Title: Targeted polar metabolites in liver of untreated male Sprague-Dawley rats

Liver was taken from male Sprague-Dawley rats that served as vehicle controls in a 13-week oral toxicology study of a PPAR-pan agonist, snap-frozen and extracted with methanol, chloroform and water. The aqueous phase was analysed by hydrophilic-interaction chromatography with targeted tandem mass spectrometry against authentic standards. The panel covered nucleotides and nucleobases, methyl-donor metabolites, glutathione, acyl-CoAs and glycolytic intermediates.

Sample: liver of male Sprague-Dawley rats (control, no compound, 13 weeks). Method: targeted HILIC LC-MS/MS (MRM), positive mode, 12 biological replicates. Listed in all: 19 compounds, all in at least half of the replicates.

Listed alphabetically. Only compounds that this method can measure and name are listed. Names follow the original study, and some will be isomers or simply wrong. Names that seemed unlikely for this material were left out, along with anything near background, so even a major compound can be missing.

  3-Phosphoglyceric acid
  5-Methylcytosine
  Acetyl-CoA
  Adenine
  Adenosine
  ADP
  AMP
  Glutathione disulfide
  Guanine
  Guanosine
  Malonyl-CoA
  NAD+
  Phosphocreatine — seen in 11 of 12
  Phosphoenolpyruvic acid
  S-Adenosylhomocysteine
  S-Adenosylmethionine
  UMP
  Uracil
  Uridine

The detected compounds span adenine nucleotides (ATP breakdown products ADP and AMP), the methionine cycle pair S-adenosylmethionine and S-adenosylhomocysteine, the acyl-CoAs acetyl-CoA and malonyl-CoA, and the glycolytic intermediates 3-phosphoglycerate and phosphoenolpyruvate. Labile cofactors such as nucleotides and CoA esters are sensitive to how quickly tissue is frozen, so their relative levels reflect handling as well as metabolism.